Trehalose

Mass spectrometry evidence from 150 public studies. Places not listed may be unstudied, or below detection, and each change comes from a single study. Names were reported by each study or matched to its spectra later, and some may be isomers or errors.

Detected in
feces (Mus musculus); 14 studies
cecal contents (Mus musculus); 7 studies
colon contents (Mus musculus); 4 studies
cultured cells (Schizosaccharomyces pombe); 4 studies
cultured cells (Saccharomyces cerevisiae); 3 studies
cultured cells (Escherichia coli); 2 studies
cecal contents (Gallus gallus); 2 studies
blood plasma (Homo sapiens); 2 studies
shoot (Lotus japonicus); 2 studies
grain (Oryza sativa); 2 studies
cultured cells (Pseudomonas putida); 2 studies
cultured cells (Salmonella enterica); 2 studies
forest soil (microbial community); 2 studies
mycelium (Acrophialophora levis); 1 study
salivary gland (Aedes aegypti); 1 study
cultured cells (Alexandrium sp.); 1 study
seed (Amaranthus cruentus); 1 study
seed (Amaranthus hypochondriacus); 1 study
cultured cells (Amphidinium sp.); 1 study
larva (Anisakis simplex); 1 study
whole body (Anopheles coluzzii with Plasmodium falciparum); 1 study
hindgut (Apis mellifera); 1 study
abdomen (Apis mellifera); 1 study
leaf (Arabidopsis thaliana); 1 study
seedling (Arabidopsis thaliana); 1 study
shoot (Arabidopsis thaliana); 1 study
root (Arabidopsis thaliana); 1 study
aerial parts (Arabidopsis thaliana); 1 study
seed (Arabidopsis thaliana); 1 study
root (Arachis hypogaea); 1 study
mycelium (Aspergillus fumigatus); 1 study
conidia (Aspergillus nidulans); 1 study
fruiting body (Auricularia heimuer); 1 study
brain (Bombus terrestris); 1 study
hemolymph (Bombus terrestris); 1 study
whole larva (Bombyx mori); 1 study
leaf (Bougainvillea spectabilis); 1 study
shoot (Brassica napus); 1 study
young adult (Caenorhabditis elegans); 1 study
rectal contents (Capra hircus); 1 study
feces (Cervus elaphus); 1 study
cultured cells (Chaetoceros affinis); 1 study
cultured cells (Chaetoceros sp.); 1 study
leaf (Chimonobambusa quadrangularis); 1 study
cultured cells (Chlorella); 1 study
whole plant (Cremastra appendiculata); 1 study
needle (Cryptomeria fortunei); 1 study
intestinal contents (Cyprinus carpio); 1 study
mycelium (Diaporthe nobilis with Bacillus velezensis); 1 study
cultured cells (Ditylum sp.); 1 study
carcass (Drosophila melanogaster); 1 study
hemolymph (Drosophila melanogaster); 1 study
head (Drosophila melanogaster); 1 study
third instar larva (Drosophila melanogaster); 1 study
cultured cells (Emiliania huxleyi); 1 study
leaf (Epimedium brevicornu); 1 study
leaf (Epimedium brevicornu with Aspergillus cristatus); 1 study
hepatopancreas (Eriocheir sinensis); 1 study
cultured cells (Gephyrocapsa oceanica); 1 study
mycelium (Glomerella cingulata); 1 study
tempeh (Glycine max with Rhizopus sp.); 1 study
leaf (Glycine soja); 1 study
root (Glycine soja); 1 study
cultured cells (Hannaella zeae); 1 study
nasal mucosa (Homo sapiens); 1 study
feces (Homo sapiens); 1 study
leaf (Hordeum vulgare); 1 study
leaf (Kandelia obovata); 1 study
cultured cells (Komagataella phaffii); 1 study
shoot (Lotus burttii); 1 study
shoot (Lotus corniculatus); 1 study
shoot (Lotus filicaulis); 1 study
shoot (Lotus tenuis); 1 study
shoot (Lotus uliginosus); 1 study
bud (Lycium barbarum); 1 study
forewing (Lycorma delicatula); 1 study
hemolymph (Macrobrachium rosenbergii); 1 study
root (Medicago sativa); 1 study
duodenal contents (Mus musculus); 1 study
jejunal contents (Mus musculus); 1 study
ileal contents (Mus musculus); 1 study
feces (Mus musculus with Limosilactobacillus fermentum); 1 study
blood serum (Mus musculus); 1 study
cultured cells (Mycobacterium tuberculosis); 1 study
leaf (Nicotiana tabacum); 1 study
cultured cells (Nostoc sp.); 1 study
leaf (Oryza sativa); 1 study
seed (Oryza sativa); 1 study
fruit (Panax ginseng); 1 study
root (Panicum virgatum with Laccaria bicolor); 1 study
gill (Penaeus vannamei); 1 study
hepatopancreas (Penaeus vannamei); 1 study
cambium (Populus tremula); 1 study
mature xylem (Populus tremula); 1 study
root (Populus tremula × Populus tremuloides); 1 study
root (Populus trichocarpa); 1 study
root (Prunus mume with Prunus persica); 1 study
root (Prunus mume); 1 study
cultured cells (Prymnesium polylepis); 1 study
cecal contents (Rattus norvegicus); 1 study
intestinal contents (Salmo salar); 1 study
ovary (Solanum lycopersicum); 1 study
seed (Sorghum bicolor); 1 study
cultured cells (Staphylococcus aureus); 1 study
feces (Sus scrofa); 1 study
fruiting body (Tremella fuciformis); 1 study
cultured cells (Trichosporon asahii); 1 study
leaf (Vitis vinifera); 1 study
wine (Vitis vinifera); 1 study
leaf (Withania somnifera); 1 study
rhizosphere soil (microbial community with Toona sinensis); 1 study
rhizosphere soil (microbial community with Vernicia fordii); 1 study
rhizosphere soil (microbial community with Cornus wilsoniana); 1 study
agricultural soil (microbial community); 1 study
rhizosphere soil (microbial community); 1 study
salt marsh sediment (microbial community); 1 study
grassland soil (microbial community); 1 study
compost (microbial community); 1 study
soil (microbial community with Glycine max); 1 study
cultured cells (microbial community); 1 study
rhizosphere soil (microbial community with Solanum lycopersicum); 1 study
rhizosphere soil (microbial community with Solanum lycopersicum with Ralstonia solanacearum); 1 study
rhizosphere soil (microbial community with Carthamus tinctorius); 1 study
compost (microbial community with Agaricus bisporus); 1 study
marine sediment pore water (microbial community); 1 study
hot spring microbial mat (microbial community); 1 study
supragingival dental plaque (microbial community with Homo sapiens); 1 study
stinky tofu brine (microbial community with Glycine max); 1 study
periphyton (microbial community); 1 study
hindgut (microbial community with Bombus terrestris); 1 study
rhizosphere soil (microbial community with Glycine max); 1 study
sediment porewater (microbial community); 1 study

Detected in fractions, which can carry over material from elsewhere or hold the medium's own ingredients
cultured cells, culture medium (Saccharomyces cerevisiae); 2 studies
cultured cells, extracellular vesicles (Alicyclobacillus acidoterrestris); 1 study
leaf surface, surface wash (Arabidopsis thaliana); 1 study
cultured cells, culture medium (Aspergillus fumigatus); 1 study
cultured cells, culture medium (Bacillus subtilis); 1 study
cultured cells, culture medium (Marinobacter adhaerens); 1 study
cultured cells, culture medium (Morganella morganii); 1 study
cultured cells, culture medium (Proteus mirabilis); 1 study
cultured cells, culture medium (Providencia stuartii); 1 study
cultured cells, culture medium (Rhizopus microsporus); 1 study
cultured cells, culture medium (Streptomyces sp. HU2014); 1 study
seawater, dissolved fraction (microbial community); 1 study

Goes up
exosomes (extracellular vesicles) isolated from cultures of Alicyclobacillus acidoterrestris DSM 3922; acid stress at pH 2.5 vs control at pH 4.0: 29x (n=4)
cultured cells of the coccolithophore Gephyrocapsa oceanica RCC1303; nitrogen stress vs nutrient replete: 2.7x (n=3)
cultured cells of the haptophyte Prymnesium (Chrysochromulina) polylepis CCMP1757; nitrogen stress vs nutrient replete: 3.2x (n=3)
Schizosaccharomyces pombe 972 h- cells grown in EMM2 minimal medium; 0.02% glucose (starvation) vs 2% glucose: 210x (n=3)
Schizosaccharomyces pombe 972 h- cells grown in EMM2 minimal medium; 0.03% glucose vs 2% glucose: 330x (n=3)
Schizosaccharomyces pombe 972 h- cells grown in EMM2 minimal medium; 0.04% glucose vs 2% glucose: 380x (n=3)
Schizosaccharomyces pombe 972 h- cells grown in EMM2 minimal medium; 0.08% glucose vs 2% glucose: 160x (n=3); this study has 3 more such comparisons
Pseudomonas putida DOT-T1E efflux pump mutant cells (DOT-T1E-PS28 and DOT-T1E-18, pooled) grown in LB medium; toluene vapour pre-exposure plus 0.1% toluene shock (60 min) vs no toluene, in efflux pump mutants: 1.6x (n=8)
wild-type Schizosaccharomyces pombe 972 h- cells grown in EMM2 medium; 15 min nitrogen starvation vs before starvation: 8.9x (n=3)
wild-type Schizosaccharomyces pombe 972 h- cells grown in EMM2 medium; 30 min nitrogen starvation vs before starvation: 41x (n=3)
wild-type Schizosaccharomyces pombe 972 h- cells grown in EMM2 medium; 60 min nitrogen starvation vs before starvation: 87x (n=3)
culture medium of Saccharomyces cerevisiae FY1679 chemostat cultures; nitrogen-limited vs carbon-limited, both at 0.1/h: 30x (n=3)
feces of Gansu red deer (Cervus elaphus kansuensis); wild vs captive red deer: 1.7x (n=6)
mature unmilled grains of Asian rice (Oryza sativa) varieties; black rice varieties vs brown rice varieties: 3.3x (n=4)
mature unmilled grains of Asian rice (Oryza sativa) varieties; black rice varieties vs red rice varieties: 3.3x (n=24)
leaves of field-grown rice during grain filling; elevated temperature vs ambient, 30 days after flowering: 1.8x (n=6)
ovaries of Solanum lycopersicum cv. Micro-Tom plants; pollinated vs unpollinated, 2 days after anthesis, wild type: 130x (n=6)
ovaries of Solanum lycopersicum cv. Micro-Tom plants; pollinated vs unpollinated, 4 days after anthesis, wild type: 900x (n=6)
ovaries of Solanum lycopersicum cv. Micro-Tom plants; procera mutant vs wild type, at anthesis: 30x (n=6)
ovaries of Solanum lycopersicum cv. Micro-Tom plants; procera mutant vs wild type, unpollinated, 2 days after anthesis: 850x (n=6)
ovaries of Solanum lycopersicum cv. Micro-Tom plants; procera mutant vs wild type, unpollinated, 4 days after anthesis: 15x (n=6)
rhizosphere soil of tomato (Solanum lycopersicum) plants; Ralstonia solanacearum inoculated vs uninoculated, both at 25 °C: 1.5x (n=6)
rhizosphere soil of flowering safflower (Carthamus tinctorius) in field plots in Yunnan; tobacco–safflower rotation at Longpan vs soybean–safflower rotation at Chenghai: 1.9x (n=6)
roots of hydroponically grown peanut (Arachis hypogaea cv. Luhua 14) seedlings; NaCl stress (4 days) vs no salt: 4.8x (n=6)
roots of potted hybrid aspen (Populus tremula × P. tremuloides) plants; prolonged 300 mM mannitol vs water, lhy-10 RNAi line: 1.8x (n=4)
non-dormant imbibed seeds of Arabidopsis thaliana; 27 h vs 15 h imbibition, Cvi seeds: 3x (n=3)
whole 11-day-old Arabidopsis thaliana seedlings grown on agar plates; arr1,10,12 triple mutant vs wild type, without NaCl: 1.9x (n=3)
whole 11-day-old Arabidopsis thaliana seedlings grown on agar plates; arr1,10,12 triple mutant vs wild type, both 200 mM NaCl for 24 h: 2.3x (n=3)
shoots of Lotus burttii B303 plants; NaCl up to 150 mM vs no added salt: 2.3x (n=6)
shoots of Lotus corniculatus var. San Gabriel plants; NaCl up to 150 mM vs no added salt: 2.7x (n=6)
shoots of Lotus filicaulis plants; NaCl up to 150 mM vs no added salt: 2.9x (n=6)
shoots of Lotus japonicus Gifu B129 plants; NaCl up to 150 mM vs no added salt: 2.2x (n=6)
shoots of Lotus tenuis var. La Esmeralda plants; NaCl up to 150 mM vs no added salt: 2.6x (n=6)
shoots of Lotus filicaulis plants; gradual NaCl stress up to 150 mM vs control: 7.9x (n=6)
shoots of Lotus japonicus Gifu B-129 plants; gradual NaCl stress up to 150 mM vs control: 2.4x (n=6)
shoots of Lotus burttii B303 plants; gradual NaCl up to 150 mM vs no added salt: 2x (n=6)
shoots of Lotus corniculatus var. San Gabriel plants; gradual NaCl up to 150 mM vs no added salt: 1.8x (n=6)
shoots of Lotus japonicus MG-20 plants; gradual NaCl up to 150 mM vs no added salt: 2.1x (n=6)
shoots of Lotus tenuis var. La Esmeralda plants; gradual NaCl up to 150 mM vs no added salt: 2.6x (n=6)
shoots of 28-day-old soil-grown Lotus japonicus Gifu plants; stepwise NaCl to 100 mM vs no salt: 1.5x (n=7)
shoots of 28-day-old soil-grown Lotus japonicus Gifu plants; stepwise NaCl to 150 mM vs no salt: 1.6x (n=7)
shoots of soil-grown Lotus japonicus Gifu plants at 28 days; 50 mM NaCl from day 8 vs no salt: 1.7x (n=6)
shoots of soil-grown Lotus japonicus Gifu plants at 28 days; NaCl stepwise to 100 mM vs no salt: 1.7x (n=6)
shoots of soil-grown Lotus japonicus Gifu plants at 28 days; NaCl stepwise to 150 mM vs no salt: 1.7x (n=6)

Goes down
LB broth culture supernatant for Sphingomonas paucimobilis; Sphingomonas paucimobilis-conditioned vs uninoculated LB medium: 17x (n=3)
cells of the clinical Escherichia coli isolate MS14386; pooled human serum vs RPMI medium (2 h): 2.1x (n=6)
cells of the clinical Escherichia coli isolate MS14384; pooled human serum vs RPMI medium (2 h): 11x (n=6)
cells of the clinical Escherichia coli isolate MS14387; pooled human serum vs RPMI medium (2 h): 20x (n=6)
Schizosaccharomyces pombe 972 h- cells grown in EMM2 minimal medium; 0% glucose (fasting) vs 2% glucose: 4.7x (n=3)
Saccharomyces cerevisiae FY1679 cells from chemostat cultures; growth rate 0.2/h vs 0.1/h, both nitrogen-limited: 3.3x (n=3)
Saccharomyces cerevisiae FY1679 cells from chemostat cultures; growth rate 0.2/h vs 0.1/h, both phosphate-limited: 21x (n=3)
Saccharomyces cerevisiae FY1679 cells from chemostat cultures; growth rate 0.2/h vs 0.1/h, both sulphate-limited: 13x (n=3)
feces of mice; cefoperazone in drinking water vs clean water: 2.6x (n=5)
hepatopancreas of Pacific white shrimp (Penaeus vannamei); hemocyanin RNAi knockdown vs EGFP dsRNA control: 11x (n=10)
top 5 mm of a hot spring chlorophototrophic microbial mat (Mushroom Spring, Yellowstone); mid-day (13:30 h) vs night (01:00 h): 1.5x (n=3)
whole larvae of the parasitic nematode Anisakis simplex; L4 larvae (from dolphin) vs L3 larvae (from hake): 310x (n=4)
Epimedium brevicornu leaf material for solid-state fermentation; after vs before solid-state fermentation with Aspergillus cristatus: 3.9x (n=3)
rhizosphere soil of tomato (Solanum lycopersicum) plants; Ralstonia solanacearum inoculated vs uninoculated, both at 35 °C: 1.8x (n=6)
rhizosphere soil of tomato (Solanum lycopersicum) plants; 35 °C vs 25 °C, both inoculated with Ralstonia solanacearum: 1.5x (n=6)
developing grains of field-grown rice (Oryza sativa); 14 vs 7 days after flowering, cultivar 9311: 1.6x (n=4)
whole 11-day-old Arabidopsis thaliana seedlings grown on agar plates; 200 mM NaCl (24 h) vs no NaCl, wild type: 1.5x (n=3)
Changsha stinky tofu fermentation brine; 15 days vs 0 days of fermentation: 34x (n=6)
Changsha stinky tofu fermentation brine; 30 days vs 0 days of fermentation: 260x (n=6)
Changsha stinky tofu fermentation brine; 45 days vs 0 days of fermentation: 310x (n=6)
Changsha stinky tofu fermentation brine; 60 days vs 0 days of fermentation: 230x (n=6)